2'-O-Methyluridine

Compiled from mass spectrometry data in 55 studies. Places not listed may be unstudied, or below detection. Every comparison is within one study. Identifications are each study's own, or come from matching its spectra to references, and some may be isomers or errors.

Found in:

  blood plasma (Homo sapiens)  11 studies
  blood serum (Homo sapiens)  7 studies
  blood serum (Mus musculus)  5 studies
  feces (Homo sapiens)  4 studies
  liver (Mus musculus)  4 studies
  urine (Homo sapiens)  3 studies
  seed (Amaranthus caudatus)  1 study
  seed (Amaranthus cruentus)  1 study
  seed (Amaranthus hypochondriacus)  1 study
  taproot (Beta vulgaris)  1 study
  head (Drosophila melanogaster)  1 study
  feces (Felis catus)  1 study
  saliva (Homo sapiens)  1 study
  colostrum (Homo sapiens)  1 study
  Ramos cells (Homo sapiens)  1 study
  PC-3M cells (Homo sapiens)  1 study
  breast milk (Homo sapiens)  1 study
  skin (Homo sapiens)  1 study
  patient-derived xenograft tumor (Homo sapiens with Mus musculus)  1 study
  breast tumor (Homo sapiens)  1 study
  meconium (Homo sapiens)  1 study
  MCF-7 cells (Homo sapiens)  1 study
  MDA-MB-231 cells (Homo sapiens)  1 study
  pancreas (Homo sapiens)  1 study
  Panc 10.05 cells (Homo sapiens)  1 study
  ISE6 cells (Ixodes scapularis)  1 study
  ISE6 cells (Ixodes scapularis with Anaplasma phagocytophilum)  1 study
  ISE6 cells (Ixodes scapularis with Borrelia burgdorferi)  1 study
  ISE6 cells (Ixodes scapularis with Rickettsia buchneri)  1 study
  MSIE cells (Mus musculus)  1 study
  cecal contents (Mus musculus)  1 study
  gastrocnemius muscle (Mus musculus)  1 study
  blood plasma (Mus musculus)  1 study
  embryonic stem cells (Mus musculus)  1 study
  placenta (Mus musculus)  1 study
  fetal serum (Mus musculus)  1 study
  embryonic fibroblasts (Mus musculus)  1 study
  striatum (Mus musculus)  1 study
  brain (Mus musculus)  1 study
  feces (Mus musculus)  1 study
  cecal content (Rattus norvegicus)  1 study
  blood serum (Rattus norvegicus)  1 study
  cultured cells (Saccharomyces cerevisiae)  1 study
  blood serum (Sus scrofa)  1 study
  heart (Sus scrofa)  1 study
  supragingival dental plaque (microbial community with Homo sapiens)  1 study

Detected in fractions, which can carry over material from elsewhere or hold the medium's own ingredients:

  Ect1/E6E7 cells, culture medium (Homo sapiens)  1 study
  Ect1/E6E7 cells, culture medium (Homo sapiens with Gardnerella vaginalis)  1 study
  Ect1/E6E7 cells, culture medium (Homo sapiens with Lactobacillus crispatus)  1 study
  End1/E6E7 cells, culture medium (Homo sapiens)  1 study
  End1/E6E7 cells, culture medium (Homo sapiens with Gardnerella vaginalis)  1 study
  End1/E6E7 cells, culture medium (Homo sapiens with Lactobacillus crispatus)  1 study
  VK2/E6E7 cells, culture medium (Homo sapiens)  1 study
  VK2/E6E7 cells, culture medium (Homo sapiens with Gardnerella vaginalis)  1 study
  VK2/E6E7 cells, culture medium (Homo sapiens with Lactobacillus crispatus)  1 study
  MSIE cells, culture medium (Mus musculus)  1 study

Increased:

  feces of female C57BL/6J mice; antibiotic treatment vs untreated: 9.2x (n=8)
  liver of adult male C57BL/6J mice; high-fat diet vs standard diet, NQO1 transgenic: 1.9x (n=5)

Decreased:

  immortalized mouse embryonic fibroblasts (Pkm2 floxed, Cre-ER); Pkm2 knockout (4-hydroxytamoxifen-induced Cre-ER) vs wild type: 1.7x (n=4)
  mature grains of Amaranthus cruentus; cultivar Hopi Red Dye vs Golden Giant: 1.8x (n=3)